Metabolites detected in mouse serum by positive-mode LC-MS in a diabetic cardiomyopathy model

This list covers serum from chow-fed control mice and from mice made diabetic with a high-fat diet plus streptozotocin, which destroys pancreatic beta cells, as a model of diabetic cardiomyopathy. The work focuses on indole-3-propionic acid, a gut bacterial product of tryptophan thought to protect heart mitochondria via AhR/Nrf2 signalling. Positive ion mode favours amino acids, acylcarnitines, choline-containing lipids and other basic compounds.

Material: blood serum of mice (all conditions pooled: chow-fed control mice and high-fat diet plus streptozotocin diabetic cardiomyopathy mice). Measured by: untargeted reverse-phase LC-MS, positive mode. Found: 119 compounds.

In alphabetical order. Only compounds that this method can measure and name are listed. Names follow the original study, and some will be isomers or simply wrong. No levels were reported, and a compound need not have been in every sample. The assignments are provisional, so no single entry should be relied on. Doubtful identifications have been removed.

1-Methylhistamine
1-Methylhistidine
1-Methylnicotinamide
2-Aminoadipic acid
2-Piperidone
3-Hydroxyisovalerylcarnitine
5-Aminovaleric acid betaine
Adenosine
AMP
Arginine
beta-Alanine
Betaine
Biotin
CAR 10:0
CAR 10:1
CAR 12:0
CAR 12:1
CAR 14:0
CAR 14:1
CAR 14:2
CAR 16:0
CAR 16:1
CAR 18:1
CAR 2:0
CAR 3:0
CAR 4:0
CAR 4:0;OH
CAR 5:0
CAR 6:0
CAR 8:0
Cholic acid
Choline
Corticosterone
Creatine
Creatinine
Cytidine
Daidzein
Deoxycarnitine
gamma-Glu-Leu
gamma-Glu-Phe
Glutamic acid
Glutathione
Guanosine
Histidine
Ile-Pro
Indole-3-carboxylic acid
Inosine
Kynurenic acid
Kynurenine
LPC 14:0
LPC 15:0
LPC 16:0
LPC 16:1
LPC 17:0
LPC 18:1
LPC 18:3
LPC 20:2
LPC 20:3
LPC 20:4
LPC 20:5
LPC O-16:0
LPC P-16:0
LPE 16:0
LPE 18:0
LPE 18:1
Lysine
Methionine
Methylhistidine
N1-Methyl-2-pyridone-5-carboxamide
Nicotinamide
Nicotinuric acid
Oleoyl ethanolamide
Palmitoylethanolamide
Pantothenic acid
PC 16:0_18:1
PC 16:0_18:2
PC 16:0_20:5
PC 16:0_P-18:1
PC 18:0_18:2
PC 18:0_20:4
PC 18:1_18:2
PC 32:0
PC 34:1
PC 34:2
PC 34:3
PC 36:1
PC 36:2
PC 36:3
PC 36:4
PC 36:5
PC 38:3
PC 38:4
PC 38:5
PC 38:6
PC 40:6
PC O-16:0_20:4
PC P-16:0/18:1
PC P-18:0/18:1
Phe-Pro
Phenylacetylglutamine
Phenylacetylglycine
Phenylalanine
Pipecolic acid
Pro-Ile
Proline
Pyridoxal
Riboflavin
S1P
Serotonin
Sphinganine
Stachydrine
Thiamine
Trigonelline
Trimethylamine N-oxide
Tryptophan
Tyrosine
Urocanic acid
Valine
Xanthurenic acid

A series of acylcarnitines from acetylcarnitine (CAR 2:0) to long-chain species was found; long-chain acylcarnitines are the form in which fatty acids enter mitochondria for oxidation. Phosphatidylcholines and lysophosphatidylcholines account for many of the identifications, and tryptophan metabolites such as kynurenine, kynurenic acid, xanthurenic acid and serotonin are also present. Trimethylamine N-oxide, phenylacetylglutamine and stachydrine reflect gut microbial or dietary origin.